== MGDG 36:8 ==

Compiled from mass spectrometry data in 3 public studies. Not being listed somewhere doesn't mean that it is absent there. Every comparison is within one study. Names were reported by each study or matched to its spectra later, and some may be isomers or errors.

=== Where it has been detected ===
  cultured cells (Chaetoceros tenuissimus)	1 study
  cultured cells (Gephyrocapsa oceanica)	1 study
  ocean water column (microbial community)	1 study